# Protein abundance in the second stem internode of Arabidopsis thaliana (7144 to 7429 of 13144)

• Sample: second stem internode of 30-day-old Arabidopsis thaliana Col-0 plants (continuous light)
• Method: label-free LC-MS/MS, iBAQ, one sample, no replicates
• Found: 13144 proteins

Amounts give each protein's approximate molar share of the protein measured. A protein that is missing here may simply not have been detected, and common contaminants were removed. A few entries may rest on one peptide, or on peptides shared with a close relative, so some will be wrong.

Small nuclear ribonucleoprotein SmD3a (SMD3A) [Q9S7E6]: 4.4 ppm; ADP-ribosylation factor GTPase-activating protein AGD3 (AGD3) [Q5W7F2]: 4.4 ppm; Autophagy-related protein 13a (ATG13A) [Q9SCK0]: 4.4 ppm; Glucan endo-1,3-beta-glucosidase 14 (At2g27500) [Q9ZQG9]: 4.4 ppm; Tudor domain protein (DUF1767) (At5g19950) [AT5G19950]: 4.4 ppm; Retinoblastoma-related protein 1 (RBR1) [Q9LKZ3]: 4.4 ppm; SIN-like family protein (At5g49530) [AT5G49530]: 4.4 ppm; At5g11730 (At5g11730) [AT5G11730]: 4.4 ppm; ARM repeat superfamily protein (At3g17340) [AT3G17340]: 4.3 ppm; Probable choline kinase 2 (At1g74320) [Q8L518]: 4.3 ppm.
Endochitinase At2g43590 (At2g43590) [O24658]: 4.3 ppm; Calmodulin-interacting protein 111 (CIP111) [Q9LET7]: 4.3 ppm; Probable polyamine transporter At1g31830 (At1g31830) [Q9C6S5]: 4.3 ppm; Choline transporter protein 1 (CHER1) [Q94AN2]: 4.3 ppm; Acyl-coenzyme A thioesterase 13 (At2g29590) [AT2G29590]: 4.3 ppm; (thale cress) hypothetical protein (At1g27100) [AT1G27100]: 4.3 ppm; AT5g49210/K21P3_8 (At5g49210) [AT5G49210]: 4.3 ppm; Uncharacterized protein At2g11000 (At2g11000) [AT2G11000]: 4.3 ppm; Uncharacterized calcium-binding protein At1g02270 (At1g02270) [O81916]: 4.3 ppm; Protein PSK SIMULATOR 3 (PSI3) [P0DO24]: 4.3 ppm.
Polyadenylate-binding protein-interacting protein 7 (CID7) [O64843]: 4.3 ppm; Probable LRR receptor-like serine/threonine-protein kinase At1g53440 (At1g53440) [C0LGG9]: 4.3 ppm; DNA repair protein recA homolog 3, mitochondrial (At2g19490) [Q9ZUP2]: 4.3 ppm; DEAD-box ATP-dependent RNA helicase 22 (RH22) [Q944S1]: 4.3 ppm; Pathogenesis-related family protein (At1g78780) [AT1G78780]: 4.3 ppm; Uncharacterized protein (At3g09490) [AT3G09490]: 4.3 ppm; (thale cress) hypothetical protein (At4g38260) [AT4G38260]: 4.3 ppm; Leucine-rich repeat receptor-like protein kinase PXC1 (PXC1) [Q9SJQ1]: 4.3 ppm; SURP and G-patch domain-containing protein 1-like protein (At3g52120) [Q94C11]: 4.3 ppm; Calcium/calcium/calmodulin-dependent Serine/Threonine-kinase (At2g47010) [AT2G47010]: 4.3 ppm.
Pentatricopeptide repeat-containing protein At5g66500, mitochondrial (PCMP-E38) [Q9FJY9]: 4.3 ppm; Alpha/beta-Hydrolases superfamily protein (At4g33180) [AT4G33180]: 4.3 ppm; Protein PSK SIMULATOR 1 (PSI1) [Q9XID5]: 4.3 ppm; Cystathionine beta-synthase (CBS) family protein (At1g47271) [AT1G47271]: 4.3 ppm; At5g48680 (At5g48680) [AT5G48680]: 4.3 ppm; Sugar transporter ERD6-like 7 (At2g48020) [P93051]: 4.3 ppm; At1g24240/F3I6_17 (At1g24240) [AT1G24240]: 4.3 ppm; Calcium-dependent protein kinase 4 (CPK4) [Q38869]: 4.3 ppm; CwfJ-like family protein (At1g56290) [AT1G56290]: 4.3 ppm; Peroxidase 10 (PER10) [Q9FX85]: 4.3 ppm.
Serine/threonine-protein kinase VPS15 (VPS15) [Q9M0E5]: 4.3 ppm; Putative disease resistance protein At4g19050 (At4g19050) [P0CB16]: 4.3 ppm; Outer envelope protein 61 (OEP61) [B7ZWR6]: 4.3 ppm; NADPH:adrenodoxin oxidoreductase, mitochondrial (MFDR) [Q8W3L1]: 4.3 ppm; Sugar transporter ERD6-like 14 (At4g04750) [Q8GXK5]: 4.3 ppm; At3g06170 (At3g06170) [AT3G06170]: 4.3 ppm; Protein-tyrosine-phosphatase MKP1 (MKP1) [Q9C5S1]: 4.3 ppm; P-loop containing nucleoside triphosphate hydrolases superfamily protein (At5g61450) [AT5G61450]: 4.3 ppm; Ubiquitin-like superfamily protein (At5g25270) [AT5G25270]: 4.3 ppm; Pre-mRNA-splicing factor 38 (PRP38) [Q8LB54]: 4.3 ppm.
Protein ALTERED XYLOGLUCAN 9 (AXY9) [Q9M9N9]: 4.3 ppm; (thale cress) hypothetical protein (At5g09270) [AT5G09270]: 4.3 ppm; At1g65000 (At1g65000) [AT1G65000]: 4.3 ppm; (thale cress) hypothetical protein (At4g38090) [AT4G38090]: 4.3 ppm; Tetratricopeptide repeat (TPR)-like superfamily protein (At5g37590) [AT5G37590]: 4.3 ppm; Mechanosensitive ion channel protein 5 (MSL5) [Q9LH74]: 4.3 ppm; TPR5 (At1g56440) [AT1G56440]: 4.3 ppm; Laccase-16 (LAC16) [Q1PDH6]: 4.3 ppm; (thale cress) hypothetical protein (At3g13510) [AT3G13510]: 4.3 ppm; Uncharacterized protein AT4g17900 (At4g17900) [AT4G17900]: 4.3 ppm.
Alpha-(1,4)-fucosyltransferase (FUT13) [Q9C8W3]: 4.3 ppm; Protein CHLORORESPIRATORY REDUCTION 7, chloroplastic (CRR7) [Q9FL87]: 4.3 ppm; Uncharacterized protein At3g52155, chloroplastic (At3g52155) [Q94BY1]: 4.3 ppm; Histidine kinase 4 (AHK4) [Q9C5U0]: 4.3 ppm; DNA N(6)-methyladenine demethylase ALKBH1D (ALKBH1D) [F4KAV2]: 4.2 ppm; GDSL esterase/lipase (At1g11320) [AT1G11320]: 4.2 ppm; Probable aquaporin SIP2-1 (SIP2-1) [Q9M1K3]: 4.2 ppm; Myosin-2 (VIII-2) [F4K0A6]: 4.2 ppm; At1g42440/F7F22_7 (At1g42440) [AT1G42440]: 4.2 ppm; UDP-glucose 4-epimerase 5 (UGE5) [Q9SN58]: 4.2 ppm.
AT1G06500 protein (At1g06500) [AT1G06500]: 4.2 ppm; F3M18.16 (At1g28400) [AT1G28400]: 4.2 ppm; AT4G14350: 4.2 ppm; BAHD acyltransferase At5g47980 (BAHD1) [Q9FI40]: 4.2 ppm; Probable copper-transporting ATPase HMA5 (HMA5) [Q9SH30]: 4.2 ppm; Transcription factor VOZ2 (VOZ2) [Q9SLB9]: 4.2 ppm; Probable hexosyltransferase MUCI70 (MUCI70) [Q9FZ97]: 4.2 ppm; Probable magnesium transporter NIPA4 (At1g71900) [Q94AH3]: 4.2 ppm; EH domain-containing protein 2 (EHD2) [B3LF48]: 4.2 ppm; Pentatricopeptide repeat-containing protein MRL1, chloroplastic (MRL1) [Q0WLC6]: 4.2 ppm.
Proline-rich receptor-like protein kinase PERK15 (PERK15) [Q9C821]: 4.2 ppm; Tropinone reductase homolog At2g29310 (At2g29310) [Q9ZW14]: 4.2 ppm; Putative casein kinase (At3g03940) [AT3G03940]: 4.2 ppm; Zinc knuckle (CCHC-type) family protein (At5g20220) [AT5G20220]: 4.2 ppm; RRM domain-containing protein (At5g32450) [AT5G32450]: 4.2 ppm; AT-rich interactive domain-containing protein 5 (ARID5) [Q0WNR6]: 4.2 ppm; Protein BCCIP homolog (At2g44510) [O64885]: 4.2 ppm; GTP-binding protein At2g22870 (EMB2001) [O81004]: 4.2 ppm; Probable trehalose-phosphate phosphatase I (TPPI) [F4KFG5]: 4.2 ppm; Proline-rich receptor-like protein kinase PERK13 (PERK13) [Q9CAL8]: 4.2 ppm.
Arabinosyltransferase XEG113 (XEG113) [Q8VXZ5]: 4.2 ppm; Aluminum-activated malate transporter 9 (ALMT9) [Q9LS46]: 4.2 ppm; Large ribosomal subunit protein uL13x (RPL13AC) [Q9SVR0]: 4.2 ppm; Mitotic spindle checkpoint protein MAD1 (MAD1) [Q9LTY1]: 4.2 ppm; Probable receptor-like protein kinase At2g23200 (At2g23200) [O22187]: 4.2 ppm; MACPF domain-containing protein NSL1 (NSL1) [Q9SGN6]: 4.2 ppm; Phytochrome B (PHYB) [P14713]: 4.2 ppm; Phosphatidylinositol/phosphatidylcholine transfer protein SFH1 (SFH1) [F4JLE5]: 4.2 ppm; Plant invertase/pectin methylesterase inhibitor superfamily protein (At3g17130) [AT3G17130]: 4.2 ppm; (thale cress) hypothetical protein (At3g01690) [AT3G01690]: 4.2 ppm.
Scarecrow-like protein 3 (SCL3) [Q9LPR8]: 4.2 ppm; AT4g02010/T10M13_2 (At4g02010) [AT4G02010]: 4.2 ppm; Glycine-rich protein family (At4g27850) [AT4G27850]: 4.2 ppm; peptidyl-tRNA hydrolase (At3g03010) [AT3G03010]: 4.2 ppm; RNA-binding S4 domain-containing protein (At3g25470) [AT3G25470]: 4.2 ppm; Putative cysteine-rich repeat secretory protein 17 (CRRSP17) [Q9LRM2]: 4.2 ppm; Uncharacterized protein At5g17610 (At5g17610) [AT5G17610]: 4.2 ppm; Protein LIKE COV 1 (LCV1) [Q8VY49]: 4.2 ppm; F16F4.11 protein (At1g21200) [AT1G21200]: 4.2 ppm; Endoplasmic reticulum transmembrane protein (At5g48660) [AT5G48660]: 4.1 ppm.
Cytochrome c biogenesis protein CCS1, chloroplastic (CCS1) [Q9XIA4]: 4.1 ppm; non-specific serine/threonine protein kinase (At4g33080) [AT4G33080]: 4.1 ppm; E3 ubiquitin-protein ligase UPL1 (UPL1) [Q8GY23]: 4.1 ppm; RRM domain-containing protein (At3g23370) [AT3G23370]: 4.1 ppm; 65-kDa microtubule-associated protein 2 (MAP65-2) [Q8LEG3]: 4.1 ppm; 1,4-alpha-glucan-branching enzyme 3, chloroplastic/amyloplastic (SBE3) [D2WL32]: 4.1 ppm; DUF7903 domain-containing protein (At2g38430) [AT2G38430]: 4.1 ppm; WAT1-related protein At3g45870 (At3g45870) [Q5PP32]: 4.1 ppm; Hydroxyproline-rich glycoprotein family protein (At2g18910) [AT2G18910]: 4.1 ppm; Uncharacterized protein At2g35090 (At2g35090) [AT2G35090]: 4.1 ppm.
Autophagy-related protein 8g (ATG8G) [Q9LZZ9]: 4.1 ppm; AT3g24190/MUJ8_17 (At3g24190) [AT3G24190]: 4.1 ppm; AT5g05210/K2A11_8 (At5g05210) [AT5G05210]: 4.1 ppm; MADS-box protein SVP (SVP) [Q9FVC1]: 4.1 ppm; THO complex subunit 2 (THO2) [F4IAT2]: 4.1 ppm; Serine/threonine-protein kinase SRK2B (SRK2B) [Q9C958]: 4.1 ppm; Translation factor GUF1 homolog, mitochondrial (At5g39900) [Q9FLE4]: 4.1 ppm; Cysteine-rich receptor-like protein kinase 7 (CRK7) [Q8L7G3]: 4.1 ppm; 2-oxoglutarate (2OG) and Fe(II)-dependent oxygenase superfamily protein (At1g28030) [AT1G28030]: 4.1 ppm; AT3G55190: 4.1 ppm.
AP-5 complex subunit zeta-1 (At3g15160) [AT3G15160]: 4.1 ppm; SUPPRESSOR OF GAMMA RESPONSE 1 (SOG1) [Q6NQK2]: 4.1 ppm; Uncharacterized protein At5g51220 (At5g51220) [AT5G51220]: 4.1 ppm; Leucine-rich repeat receptor-like protein kinase PEPR1 (PEPR1) [Q9SSL9]: 4.1 ppm; UMP kinase (At3g10030) [AT3G10030]: 4.1 ppm; Calcineurin B-like protein 10 (CBL10) [Q7FRS8]: 4.1 ppm; Alkaline/neutral invertase CINV2 (CINV2) [Q67XD9]: 4.1 ppm; Cyclin-L1-1 (CYCL1-1) [Q8RWV3]: 4.1 ppm; Vacuolar protein sorting-associated protein 20 homolog 1 (VPS20.1) [Q8GXN6]: 4.1 ppm; DNA-repair protein XRCC1 (XRCC1) [Q24JK4]: 4.1 ppm.
Sulfate transporter 3.1 (SULTR3;1) [Q9SV13]: 4.1 ppm; Exocyst complex component EXO70A3 (EXO70A3) [F4KG58]: 4.1 ppm; UPF0725 protein At1g23960 (At1g23960) [Q8RXM6]: 4.1 ppm; 18S rRNA aminocarboxypropyltransferase (At5g10070) [AT5G10070]: 4.1 ppm; Probable apyrase 6 (APY6) [O80612]: 4.1 ppm; (thale cress) hypothetical protein (At3g10760) [AT3G10760]: 4.1 ppm; Probable plastidic glucose transporter 3 (At1g79820) [Q2V4B9]: 4.1 ppm; Phosphoinositide phosphatase SAC4 (SAC4) [Q7XZU1]: 4.1 ppm; Putative ABC1 protein At2g40090 (At2g40090) [O04212]: 4.1 ppm; L-type lectin-domain containing receptor kinase S.1 (LECRKS1) [Q9M9E0]: 4.1 ppm.
AP-1 complex subunit sigma-2 (AAP19-2) [O23685]: 4.1 ppm; EIF3B-2 [AT5G25780]: 4.1 ppm; At4g38020 (At4g38020) [AT4G38020]: 4.1 ppm; C5orf35 (At5g08270) [AT5G08270]: 4.1 ppm; Alcohol dehydrogenase-like protein (At3g26760) [AT3G26760]: 4.1 ppm; NAC domain-containing protein 102 (NAC102) [Q8H115]: 4.1 ppm; Alpha/beta-Hydrolases superfamily protein (At3g48410) [AT3G48410]: 4.1 ppm; HXXXD-type acyl-transferase family protein (At5g07860) [AT5G07860]: 4.1 ppm; Uncharacterized protein At3g52050 (At3g52050) [AT3G52050]: 4.1 ppm; Protein NETWORKED 1D (NET1D) [F4HZB5]: 4 ppm.
Bifunctional nuclease 2 (BBD2) [Q93VH2]: 4 ppm; Small ribosomal subunit protein uS5w (RPS2D) [Q9SCM3]: 4 ppm; dCMP deaminase (At3g48540) [AT3G48540]: 4 ppm; DEAD-box ATP-dependent RNA helicase 26 (RH26) [Q9FNM7]: 4 ppm; Putative MO25-like protein At4g17270 (At4g17270) [Q9M0M4]: 4 ppm; Katanin p80 WD40 repeat-containing subunit B1 homolog KTN80.2 (KTN80.2) [F4HTH8]: 4 ppm; F-box/LRR-repeat protein At4g14096 (At4g14096) [Q94B46]: 4 ppm; Putative DUF21 domain-containing protein At3g13070, chloroplastic (CBSDUFCH1) [Q9LK65]: 4 ppm; Protein REVEILLE 4 (RVE4) [Q6R0G4]: 4 ppm; Sucrose transport protein SUC3 (SUC3) [O80605]: 4 ppm.
AT-hook motif nuclear-localized protein 11 (AHL11) [Q8L7L5]: 4 ppm; (thale cress) hypothetical protein (At5g19590) [AT5G19590]: 4 ppm; Zinc finger protein ZOP1 (ZOP1) [Q7XA66]: 4 ppm; Uncharacterized protein (At5g53800) [AT5G53800]: 4 ppm; Short-chain dehydrogenase reductase 4 (SDR4) [F4J2Z7]: 4 ppm; Probable E3 ubiquitin-protein ligase ARI8 (ARI8) [Q8W468]: 4 ppm; CBL-interacting serine/threonine-protein kinase 25 (CIPK25) [Q8W1D5]: 4 ppm; Inositol 3-kinase (At5g58730) [Q93Z01]: 4 ppm; Cyclin-dependent kinase D-2 (CDKD-2) [Q9C9M7]: 4 ppm; At4g18400 (At4g18400) [AT4G18400]: 4 ppm.
DNA-binding enhancer protein-like protein (At3g06610) [AT3G06610]: 4 ppm; xyloglucan O-acetyltransferase 2 (AXY4L) [Q9LRS2]: 4 ppm; Probable protein S-acyltransferase 9 (PAT09) [Q8VYS8]: 4 ppm; Uncharacterized protein At2g12550 (At2g12550) [AT2G12550]: 4 ppm; Probable methyltransferase PMT15 (At4g00750) [Q9ZPH9]: 4 ppm; Dymeclin (At1g04200) [AT1G04200]: 4 ppm; AUGMIN subunit 3 (AUG3) [Q0WQE7]: 4 ppm; DUF220 domain-containing protein (At1g23660) [AT1G23660]: 4 ppm; Protein farnesyltransferase/geranylgeranyltransferase type-1 subunit alpha (FTA) [Q9LX33]: 4 ppm; Isoprenylcysteine alpha-carbonyl methylesterase ICME (ICME) [Q94AS5]: 4 ppm.
Uncharacterized protein At2g18850 (At2g18850) [AT2G18850]: 4 ppm; Leucine-rich repeat receptor-like protein kinase TDR (TDR) [Q9FII5]: 4 ppm; AT3G49880: 4 ppm; Protein LYK5 (LYK5) [O22808]: 4 ppm; G-type lectin S-receptor-like serine/threonine-protein kinase At1g34300 (At1g34300) [Q9XID3]: 4 ppm; CLP protease regulatory subunit CLPX3, mitochondrial (CLPX3) [Q66GN9]: 4 ppm; U-box domain-containing protein 41 (PUB41) [Q0WUF6]: 4 ppm; Protein DA1-related 1 (DAR1) [Q8W4F0]: 4 ppm; At4g33690 (At4g33690) [AT4G33690]: 4 ppm; BEL1-like homeodomain protein 2 (BLH2) [Q9SW80]: 4 ppm.
RCC1 domain-containing protein RUG3, mitochondrial (RUG3) [Q9FJG9]: 4 ppm; PsbP domain-containing protein 7, chloroplastic (PPD7) [F4J7A7]: 4 ppm; BRAP2 RING ZnF UBP domain-containing protein 1 (BRIZ1) [E5KGE0]: 4 ppm; Probable ribose-5-phosphate isomerase 2 (RPI2) [Q9ZU38]: 4 ppm; Uncharacterized protein (At3g62710) [AT3G62710]: 4 ppm; Uncharacterized protein At2g25270 (At2g25270) [AT2G25270]: 4 ppm; Serine/threonine-protein kinase 1 (SIK1) [O24527]: 4 ppm; (thale cress) hypothetical protein (At3g09890) [AT3G09890]: 4 ppm; CAAX amino terminal protease family protein (At1g14270) [AT1G14270]: 4 ppm; Probable polyol transporter 4 (PLT4) [Q0WUU6]: 4 ppm.
RING-CH-type domain-containing protein (At2g22120) [AT2G22120]: 4 ppm; Thioredoxin-like 1-1, chloroplastic (At1g08570) [O64654]: 4 ppm; AtbZIP52 [AT1G06850]: 3.9 ppm; General transcription factor IIH subunit 2 (GTF2H2) [Q9ZVN9]: 3.9 ppm; ABC transporter G family member 34 (ABCG34) [Q7PC87]: 3.9 ppm; Cyclin-D1-binding protein (At1g22970) [AT1G22970]: 3.9 ppm; Heat stress transcription factor A-5 (HSFA5) [Q94BZ5]: 3.9 ppm; Phospholipase A I (PLA1) [F4HX15]: 3.9 ppm; Galactoside 2-alpha-L-fucosyltransferase (FUT1) [Q9SWH5]: 3.9 ppm; Uncharacterized protein (At1g34010) [AT1G34010]: 3.9 ppm.
Rab-GAP TBC domain-containing protein (At5g57210) [AT5G57210]: 3.9 ppm; Ubiquitin carboxyl-terminal hydrolase 8 (UBP8) [Q9C585]: 3.9 ppm; Transducin/WD40 repeat-like superfamily protein (At3g45620) [AT3G45620]: 3.9 ppm; Beta carbonic anhydrase 6, mitochondrial (BCA6) [Q9C6F5]: 3.9 ppm; DNA glycosylase/AP lyase ROS1 (ROS1) [Q9SJQ6]: 3.9 ppm; Ras-related protein RABA2b (RABA2B) [Q9LNW1]: 3.9 ppm; RNA polymerase II C-terminal domain phosphatase-like 2 (CPL2) [Q5YDB5]: 3.9 ppm; Pentatricopeptide repeat-containing protein At5g04810, chloroplastic (PPR4) [Q0WMY5]: 3.9 ppm; GLABROUS1 enhancer-binding protein (GEBP) [Q9ASZ1]: 3.9 ppm; Hydroxyproline O-galactosyltransferase GALT5 (GALT5) [Q8RX55]: 3.9 ppm.
Putative ankyrin (At2g03430) [AT2G03430]: 3.9 ppm; At4g25180 (At4g25180) [AT4G25180]: 3.9 ppm; Inactive beta-amylase 9 (BAM9) [Q8VYW2]: 3.9 ppm; Pentatricopeptide repeat-containing protein At1g79080, chloroplastic (At1g79080) [A3KPF8]: 3.9 ppm; Vacuolar protein sorting-associated protein 60.2 (VPS60-2) [Q9FMC5]: 3.9 ppm; Phospholipid-transporting ATPase 2 (ALA2) [P98205]: 3.9 ppm; Replication protein A 14 kDa subunit A (RPA3A) [Q9LXK1]: 3.9 ppm; (thale cress) hypothetical protein (At1g66900) [AT1G66900]: 3.9 ppm; Pentatricopeptide repeat-containing protein At5g42310, chloroplastic (CRP1) [Q8L844]: 3.9 ppm; Phosphatidate cytidylyltransferase 4, chloroplastic (CDS4) [Q94A03]: 3.9 ppm.
Protein SPIRRIG (SPI) [F4HZB2]: 3.9 ppm; E3 SUMO-protein ligase SIZ1 (SIZ1) [Q680Q4]: 3.9 ppm; Squamosa promoter-binding-like protein 1 (SPL1) [Q9SMX9]: 3.9 ppm; Ras-related protein RABA3 (RABA3) [Q9LNK1]: 3.9 ppm; Varicose-related protein (VCR) [Q9LTT9]: 3.9 ppm; Alpha-crystallin domain-containing protein 22.3 (ACD22.3) [Q84K79]: 3.9 ppm; (thale cress) hypothetical protein (At4g17960) [AT4G17960]: 3.9 ppm; At5g63905 (At5g63905) [AT5G63905]: 3.9 ppm; Bet1-like SNARE 1-1 (BET11) [Q9M2J9]: 3.9 ppm; Translation initiation factor eIF2B subunit delta (At1g48970) [AT1G48970]: 3.9 ppm.
Syntaxin-81 (SYP81) [P59277]: 3.9 ppm; Iron-sulfur cluster co-chaperone protein HscB homolog (HSCB) [Q8L7K4]: 3.9 ppm; Uncharacterized protein AT4g17940 (At4g17940) [AT4G17940]: 3.9 ppm; Tetraspanin-2 (TET2) [Q9ZUN5]: 3.9 ppm; Glycerophosphocholine acyltransferase 1 (GPC1) [Q9FJB4]: 3.9 ppm; Nitrate reductase [NADH] 1 (NIA1) [P11832]: 3.9 ppm; Probable gamma-secretase subunit PEN-2 (At5g09310) [Q9FY84]: 3.9 ppm; Tetrapyrrole methylase domain-containing protein (At1g45110) [AT1G45110]: 3.9 ppm; KDEL-tailed cysteine endopeptidase CEP3 (CEP3) [Q9STL5]: 3.9 ppm; Phosphatidylinositol 4-phosphate 5-kinase 8 (PIP5K8) [Q8RY89]: 3.9 ppm.
Protein EMBRYO SAC DEVELOPMENT ARREST 30 (EDA30) [F4J2C8]: 3.9 ppm; (thale cress) hypothetical protein (At3g05050) [AT3G05050]: 3.9 ppm; GTP-binding protein BRASSINAZOLE INSENSITIVE PALE GREEN 2, chloroplastic (BPG2) [Q8W4I6]: 3.9 ppm; Protein trichome birefringence-like 41 (TBL41) [F4IWA8]: 3.9 ppm; Membrane protein of ER body-like protein (MEBL) [Q8LPT3]: 3.9 ppm; AT1G63110 protein (At1g63110) [AT1G63110]: 3.9 ppm; Uncharacterized protein At1g01930 (At1g01930) [AT1G01930]: 3.9 ppm; Histone-lysine N-methyltransferase, H3 lysine-9 specific SUVH3 (SUVH3) [Q9C5P4]: 3.9 ppm; Protein IQ-DOMAIN 21 (IQD21) [Q9ASW3]: 3.9 ppm; Nucleobase-ascorbate transporter 12 (NAT12) [Q3E7D0]: 3.9 ppm.
Protein arginine N-methyltransferase 2 (At5g65860) [AT5G65860]: 3.8 ppm; Sodium-dependent phosphate transport protein 1, chloroplastic (ANTR1) [O82390]: 3.8 ppm; Defensin-like protein 193 (ATTI2) [O22866]: 3.8 ppm; Pentatricopeptide repeat-containing protein At1g79540 (At1g79540) [Q9SAJ5]: 3.8 ppm; Acetamidase/Formamidase family protein (At4g37560) [AT4G37560]: 3.8 ppm; Transcriptional corepressor LEUNIG (LUG) [Q9FUY2]: 3.8 ppm; Glyoxal oxidase-related protein (At1g14430) [AT1G14430]: 3.8 ppm; AT3G48050: 3.8 ppm; IAA-amino acid hydrolase ILR1-like 6 (ILL6) [Q8VYX0]: 3.8 ppm; Protein trichome birefringence-like 16 (TBL16) [F4K5L5]: 3.8 ppm.
Nuclear transport factor 2 (NTF2) family protein (At3g09250) [AT3G09250]: 3.8 ppm; (thale cress) hypothetical protein (At1g69680) [AT1G69680]: 3.8 ppm; Probable protein phosphatase 2C 35 (At3g06270) [Q7XJ53]: 3.8 ppm; AT5G06440 protein (At5g06440) [AT5G06440]: 3.8 ppm; Zinc finger (C3HC4-type RING finger) family protein (At3g62970) [AT3G62970]: 3.8 ppm; Uncharacterized protein (At3g03560) [AT3G03560]: 3.8 ppm.